Title: Feruloylputrescine

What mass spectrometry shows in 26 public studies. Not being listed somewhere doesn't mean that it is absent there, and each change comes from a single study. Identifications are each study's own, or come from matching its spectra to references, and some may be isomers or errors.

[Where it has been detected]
leaf (Solanum tuberosum) [2 studies]
leaf (Triticum aestivum) [2 studies]
root (Brassica rapa) [1 study]
leaf (Chimonobambusa quadrangularis) [1 study]
fruit pith (Citrus reticulata) [1 study]
pistil (Clematis) [1 study]
root (Cucurbita pepo) [1 study]
xylem (Dalbergia odorifera) [1 study]
bract (Ephedra monosperma) [1 study]
stem (Ephedra monosperma) [1 study]
bud (Lycium barbarum) [1 study]
leaf (Nicotiana benthamiana) [1 study]
leaf (Nicotiana tabacum with Bacillus velezensis) [1 study]
leaf (Nicotiana tabacum) [1 study]
root (Nicotiana tabacum) [1 study]
leaf (Oryza sativa) [1 study]
cecal content (Rattus norvegicus) [1 study]
leaf (Solanum lycopersicum) [1 study]
shoot (Solanum tuberosum) [1 study]
seed (Sorghum bicolor) [1 study]
root (Triticum aestivum) [1 study]
grain (Triticum aestivum) [1 study]
leaf (Triticum aestivum with Zymoseptoria tritici) [1 study]
leaf (Zea mays) [1 study]
rhizosphere (microbial community with Nicotiana tabacum) [1 study]

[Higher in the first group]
antibiotic treatment vs untreated — feces of female C57BL/6J mice — 86x (n=8)
elevated temperature vs ambient, 15 days after flowering — leaves of field-grown rice during grain filling — 1.9x (n=6)
Zymoseptoria tritici inoculated vs mock-inoculated, 3 days after inoculation — third leaves of Triticum aestivum cv. Alixan plants — 12x (n=9)
Zymoseptoria tritici inoculated vs mock-inoculated, 13 days after inoculation — third leaves of Triticum aestivum cv. Alixan plants — 2.2x (n=9)
chemical plus bio-organic fertilizer vs chemical fertilizer alone — roots of Nicotiana tabacum plants grown in rhizoboxes — 3.2x (n=3)
chemical plus organic fertilizer vs chemical fertilizer alone — roots of Nicotiana tabacum plants grown in rhizoboxes — 2.4x (n=3)

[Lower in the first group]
fourth vs first developmental stage, bracts — bracts of field-grown Ephedra monosperma plants — 2.1x (n=3)
rhamnolipid Rh-Est-C12 vs mock spray, both inoculated with Z. tritici, 5 days after treatment — third leaves of Triticum aestivum cv. Alixan plants — 4.1x (n=9)
glutinous cultivar GJH1 vs non-glutinous cultivar BTx623 — developing grains of Sorghum bicolor 32 days after flowering — 39x (n=3)

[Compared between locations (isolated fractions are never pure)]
stem vs bract, first developmental stage — Ephedra monosperma — 1.8x higher (n=3)
stem vs bract, second developmental stage — Ephedra monosperma — 1.9x lower (n=3)
stem vs bract, fourth developmental stage — Ephedra monosperma — 2.6x higher (n=3)